Title: TG 42:1

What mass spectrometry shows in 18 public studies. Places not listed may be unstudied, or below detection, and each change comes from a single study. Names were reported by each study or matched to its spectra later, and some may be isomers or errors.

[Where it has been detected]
blood plasma (Homo sapiens) | 5 studies
blood serum (Homo sapiens) | 3 studies
cultured cells (Chaetoceros tenuissimus) | 1 study
Huh7 cells (Homo sapiens) | 1 study
urine (Homo sapiens) | 1 study
breast milk (Homo sapiens) | 1 study
esophageal squamous cell carcinoma cells (Homo sapiens) | 1 study
gastrocnemius muscle (Mus musculus) | 1 study
brown adipose tissue (Mus musculus) | 1 study
heart (Mus musculus) | 1 study
ocean water column (microbial community) | 1 study

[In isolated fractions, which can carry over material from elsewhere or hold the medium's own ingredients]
adult, cuticle surface (Drosophila melanogaster) | 1 study

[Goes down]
chronic hepatitis B immune tolerant phase vs healthy, in human blood serum: 1.6x (n=18)